## Metabolites in stool of early preterm human infants (negative-mode HILIC LC-MS)

Stool was collected from infants born between 28 weeks and 31 weeks 6 days of gestation, mostly within the first day of life, when the first stools are typically meconium. Metabolites were extracted with cold methanol, acetonitrile and water and profiled by untargeted hydrophilic interaction chromatography and mass spectrometry in negative ion mode. The infants were part of a cohort that also tracked gut bacteria and later development of bronchopulmonary dysplasia, a chronic lung disease of prematurity.

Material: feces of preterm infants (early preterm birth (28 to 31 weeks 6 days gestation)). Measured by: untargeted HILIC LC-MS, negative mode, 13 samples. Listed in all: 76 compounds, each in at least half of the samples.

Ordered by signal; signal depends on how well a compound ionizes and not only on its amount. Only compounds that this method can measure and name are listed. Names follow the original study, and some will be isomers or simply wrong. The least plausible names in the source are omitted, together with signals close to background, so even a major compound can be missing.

1. Taurochenodeoxycholic acid
2. Cholesterol sulfate
3. Taurocholic acid
4. Glucuronic acid
5. Vaccenic acid
6. N-Acetylneuraminic acid
7. Glutamic acid
8. Dehydroepiandrosterone sulfate
9. 2-Hydroxyisocaproic acid
10. Pyroglutamic acid
11. Isoleucine
12. Linoleic acid
13. Aspartic acid
14. Pyruvic acid
15. Palmitic acid
16. Histidine
17. Succinic acid
18. Gluconic acid
19. Lysine
20. LPE 18:0
21. Glycocholic acid
22. 3-Methyl-2-oxovaleric acid
23. Uridine
24. 3'-Sialyllactose
25. Citric acid
26. Cholic acid
27. Threonine
28. Threonic acid
29. myo-Inositol
30. Taurine
31. Pantothenic acid
32. Lactic acid
33. Disialyllacto-N-tetraose
34. Glycine
35. 2-Hydroxyglutaric acid
36. Malic acid
37. N-Acetylaspartic acid
38. Uracil
39. N-Acetylglucosamine
40. Phenylpyruvic acid
41. Myristic acid
42. 6'-Sialyl-N-acetyllactosamine
43. LPE 16:0
44. Phenylacetylglutamine
45. Deoxyinosine
46. Kynurenic acid
47. Ornithine
48. Allantoin
49. Cytosine
50. Ala-Leu
51. Pseudouridine
52. Glycolic acid
53. LPE 18:1
54. Glutamine
55. 3-Hydroxy-3-methylglutaric acid
56. Nicotinic acid
57. 3-Methyl-2-oxobutanoic acid
58. N6-Acetyllysine
59. Glyceric acid
60. Serine
61. 2-Oxoglutaric acid
62. Inosine
63. cis-Aconitic acid
64. 3-Hydroxybutyric acid
65. Asp-Leu
66. Ala-Pro
67. Orotic acid
68. Azelaic acid
69. Citrulline
70. Deoxyguanosine
71. N-Acetylglutamic acid
72. Xanthurenic acid
73. Disialyllactose
74. 2-Aminobutyric acid
75. 3'-Sialyl-N-acetyllactosamine
76. 2'-Fucosyllactose

Taurine-conjugated bile acids (taurochenodeoxycholic and taurocholic acid) and cholesterol sulfate lead the list, in keeping with the largely taurine-conjugated bile of newborns. Sialylated glycans such as 3'-sialyllactose, disialyllacto-N-tetraose and free N-acetylneuraminic acid are also detected, alongside common amino acids and organic acids. A few infants may have contributed a later stool sampled about four weeks after birth.